Change in plasma oxylipins over 72 hours of CRRT in non-survivors of sepsis-associated AKI (Homo sapiens)

Plasma was collected from adults with sepsis-associated acute kidney injury who later died in intensive care, once at the start of continuous veno-venous hemofiltration and once 72 hours in. The two time points are compared. 6-keto-PGF1α is the stable hydrolysis product of prostacyclin. 12-HEPE is a 12-lipoxygenase product of eicosapentaenoic acid.

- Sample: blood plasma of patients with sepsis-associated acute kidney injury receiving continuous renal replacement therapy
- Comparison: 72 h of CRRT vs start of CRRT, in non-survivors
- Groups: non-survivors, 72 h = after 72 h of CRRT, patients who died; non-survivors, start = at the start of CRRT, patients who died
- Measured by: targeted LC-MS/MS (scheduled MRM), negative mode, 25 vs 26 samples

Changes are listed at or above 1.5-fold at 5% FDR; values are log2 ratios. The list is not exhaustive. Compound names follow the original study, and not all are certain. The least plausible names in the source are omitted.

Of 32 compounds compared, 1 was higher and 1 lower in “non-survivors, 72 h” than in “non-survivors, start”.

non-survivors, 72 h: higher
- 12-HEPE  +1.3, 25/25 agree

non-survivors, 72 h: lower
- 6-keto-Prostaglandin F1alpha  -1.4, 25/25 agree

In these patients 12-HEPE rose and 6-keto-PGF1α fell during the first 72 hours. Without an untreated group, the change cannot be credited to CRRT alone.